## 3-Methylthiopropionic acid

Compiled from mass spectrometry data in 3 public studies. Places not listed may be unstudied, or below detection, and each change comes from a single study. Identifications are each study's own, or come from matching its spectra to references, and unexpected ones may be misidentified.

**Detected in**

* HCCLM3 cells (Homo sapiens) [1 study]
* ascending aorta (Homo sapiens) [1 study]
* blood serum (Homo sapiens) [1 study]